Glycerol 2-phosphate

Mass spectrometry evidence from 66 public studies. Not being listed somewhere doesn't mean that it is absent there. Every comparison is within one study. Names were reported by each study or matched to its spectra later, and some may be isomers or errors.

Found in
  liver (Mus musculus): 4 studies
  blood plasma (Homo sapiens): 3 studies
  feces (Mus musculus): 3 studies
  cecal contents (Gallus gallus): 2 studies
  breast milk (Homo sapiens): 2 studies
  blood (Homo sapiens): 2 studies
  red blood cells (Homo sapiens): 2 studies
  brain (Mus musculus): 2 studies
  blood serum (Mus musculus): 2 studies
  kidney (Mus musculus): 2 studies
  hindgut (Apis mellifera): 1 study
  shoot (Arabidopsis thaliana): 1 study
  root (Arabidopsis thaliana): 1 study
  jejunum (Bos grunniens): 1 study
  jejunum (Bos grunniens with Escherichia coli): 1 study
  jejunum (Bos grunniens with Escherichia coli with Pediococcus pentosaceus): 1 study
  feces (Bos taurus): 1 study
  mammary gland (Bos taurus): 1 study
  antler tip mesenchyme (Cervus nippon): 1 study
  cultured cells (Chlamydomonas reinhardtii): 1 study
  oocytes (Crassostrea gigas): 1 study
  larva (Danio rerio): 1 study
  cultured cells (Ditylum sp.): 1 study
  cultured cells (Escherichia coli): 1 study
  cecum (Gallus gallus): 1 study
  tuber (Gastrodia elata with Heyndrickxia coagulans): 1 study
  HEK293 cells (Homo sapiens): 1 study
  dried blood spot (Homo sapiens): 1 study
  feces (Homo sapiens): 1 study
  AGS cells (Homo sapiens): 1 study
  colon (Homo sapiens): 1 study
  monocytes (Homo sapiens): 1 study
  biliary organoids (Homo sapiens): 1 study
  urine (Homo sapiens): 1 study
  PC-3M cells (Homo sapiens): 1 study
  oropharynx (Homo sapiens): 1 study
  liver (Homo sapiens): 1 study
  Jurkat cells (Homo sapiens): 1 study
  MOLT-16 cells (Homo sapiens): 1 study
  colon (Macaca fascicularis): 1 study
  skin (Mus musculus): 1 study
  blood (Mus musculus): 1 study
  dorsal skin (Mus musculus): 1 study
  C2C12 cells (Mus musculus): 1 study
  RAW264.7 cells (Mus musculus): 1 study
  intestinal contents (Mus musculus): 1 study
  liver tumor (Mus musculus): 1 study
  bone marrow-derived macrophages (Mus musculus): 1 study
  prostate (Mus musculus): 1 study
  induced renal tubular epithelial cells (Mus musculus): 1 study
  mIMCD-3 cells (Mus musculus): 1 study
  leaf (Nicotiana tabacum): 1 study
  seed (Oryza sativa): 1 study
  leaf (Pisum sativum): 1 study
  blood serum (Rattus norvegicus): 1 study
  colon (Rattus norvegicus): 1 study
  liver (Rattus norvegicus): 1 study
  hippocampus (Rattus norvegicus): 1 study
  cultured cells (Schizosaccharomyces pombe): 1 study
  liver (Silurus meridionalis): 1 study
  cultured cells (Staphylococcus aureus): 1 study
  cultured cells (Streptomyces clavuligerus): 1 study
  immature Sertoli cells (Sus scrofa): 1 study
  endometrium (Sus scrofa): 1 study
  cultured cells (Thalassiosira sp.): 1 study
  cultured cells (Trichosporon asahii): 1 study
  hindgut (microbial community with Apis mellifera): 1 study

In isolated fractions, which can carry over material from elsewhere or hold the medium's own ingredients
  cultured cells, cell extract (Escherichia coli): 1 study
  red blood cells, erythrocytes (Homo sapiens): 1 study

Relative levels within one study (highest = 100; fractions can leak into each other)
  Homo sapiens: red blood cells 100, blood 68, blood plasma 14

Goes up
  Sphingomonas paucimobilis-conditioned vs uninoculated LB medium, in LB broth culture supernatant for Sphingomonas paucimobilis: 3.2× (n=3)
  colonized with full BeeCom vs microbiota-deprived, in hindguts of gnotobiotic Apis mellifera carnica worker bees: 3.3× (n=10)

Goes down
  Coxsackievirus A6 infection (5 dpi) vs uninfected, in brain of ICR mice: 2× (n=6)
  fluconazole-resistant vs fluconazole-sensitive strain, both untreated, in Trichosporon asahii yeast cells cultured in YPD medium: 1.8× (n=6)
  BeeCom lacking Lactobacillus vs full BeeCom, in hindguts of gnotobiotic Apis mellifera carnica worker bees: 2.5× (n=8)
  KMT9α siRNA knockdown vs control siRNA (72 h), in human PC-3M prostate cancer cells: 1.8× (n=6)
  Hi-MYC vs wild type, both on high-fat diet, in dorsolateral prostate lobes of 24-week-old FVB mice: 1.7× (n=6)
  14 vs 7 days after flowering, cv. 9311, in developing grains of Oryza sativa indica cv. 9311: 6× (n=4)
  14 vs 7 days after flowering, cv. Nipponbare, in developing grains of Oryza sativa japonica cv. Nipponbare: 2.3× (n=3)
  14 vs 7 days after flowering, cv. Qingfengai, in developing grains of Oryza sativa indica cv. Qingfengai: 3.8× (n=4)

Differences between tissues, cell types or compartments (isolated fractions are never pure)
  plasma vs whole blood, in Homo sapiens: 3.1× lower (n=4)
  induced renal tubular epithelial cells vs mIMCD-3 cells, both untreated, in Mus musculus: 3.2× higher (n=3)
  liver vs dorsal skin, both after ethanol alone, in Mus musculus: 3.4× higher (n=3)
  red blood cells vs plasma, in Homo sapiens: 3.5× higher (n=3)
  red blood cell fraction vs plasma, in Homo sapiens: 3.4× higher (n=4)